# GM3 38:1;O2

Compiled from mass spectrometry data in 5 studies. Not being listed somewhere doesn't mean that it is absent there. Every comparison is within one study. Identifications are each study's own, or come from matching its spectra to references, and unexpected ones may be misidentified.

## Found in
breast cancer cell lines (Homo sapiens) — 1 study
breast milk (Homo sapiens) — 1 study
lung (Homo sapiens) — 1 study
blood plasma (Homo sapiens) — 1 study
cancer-associated adipocytes (Mus musculus) — 1 study